Liver metabolites of male C57BL/6J mice on a modified 30% inulin diet versus a regular diet

Young male C57BL/6J mice ate ad libitum for two weeks, either the standard AIN-93G diet or a modified formulation of a diet in which 30% of the macronutrients were replaced by inulin, a fiber fermented by gut bacteria. Liver extracts were compared by untargeted reverse-phase LC-MS in negative mode.

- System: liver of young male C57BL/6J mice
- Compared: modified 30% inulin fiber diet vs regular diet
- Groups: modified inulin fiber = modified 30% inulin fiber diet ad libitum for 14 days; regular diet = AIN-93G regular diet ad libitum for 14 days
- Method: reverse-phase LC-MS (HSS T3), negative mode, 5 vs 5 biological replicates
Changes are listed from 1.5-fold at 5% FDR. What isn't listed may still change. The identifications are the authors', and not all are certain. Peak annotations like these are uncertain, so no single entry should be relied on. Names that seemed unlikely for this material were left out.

Of 227 compounds tested, 4 were higher and 3 lower in “modified inulin fiber” than in “regular diet”.

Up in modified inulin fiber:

| compound | fold | consistent replicates |
| --- | --- | --- |
| CAR 18:2 | 4.1-fold | 5/5 |
| LPI 18:2 | 2.6-fold | 5/5 |
| N-Acetyltaurine | 1.7-fold | 5/5 |
| LPC 20:2 | 1.6-fold | 5/5 |

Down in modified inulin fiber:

| molecule | fold | consistent replicates |
| --- | --- | --- |
| Indoxyl sulfate | 6.5-fold | 5/5 |
| N-Lactoylleucine | 1.6-fold | 5/5 |
| N-Lactoylvaline | 1.6-fold | 5/5 |

Indoxyl sulfate, which the liver forms from indole produced by gut bacteria from tryptophan, shows the largest drop at 6.5-fold. Linoleoylcarnitine (CAR 18:2) is the largest increase.